## Annotated leaf metabolites of Achyrocline satureioides (marcela)

Leaves of Achyrocline satureioides, a South American Asteraceae herb used in folk medicine, were dried and extracted with aqueous ethanol. After removal of lipophilic material with hexane, the extract was profiled by liquid chromatography with high-resolution mass spectrometry. The work was part of a search among Asteraceae for inhibitors of Leishmania major dihydroorotate dehydrogenase, an enzyme of pyrimidine biosynthesis.

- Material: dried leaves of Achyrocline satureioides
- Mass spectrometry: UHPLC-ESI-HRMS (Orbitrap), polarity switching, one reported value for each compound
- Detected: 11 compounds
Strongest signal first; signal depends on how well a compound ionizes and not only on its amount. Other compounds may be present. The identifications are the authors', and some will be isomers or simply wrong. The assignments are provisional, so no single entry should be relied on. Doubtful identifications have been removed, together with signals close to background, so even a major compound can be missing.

1. Isorhamnetin
2. Quercetin
3. Luteolin
4. 1,5-Dicaffeoylquinic acid
5. Quinic acid
6. 3,5-Dicaffeoylquinic acid
7. Hispidulin
8. Spiraeoside
9. 5-Caffeoylquinic acid
10. 3,4,5-Tricaffeoylquinic acid
11. Apigenin 7-glucoside

Flavonoid aglycones lead this list, namely isorhamnetin, quercetin and luteolin, with hispidulin further down. Caffeoylquinic acids follow them. Flavonols are well known constituents of this species.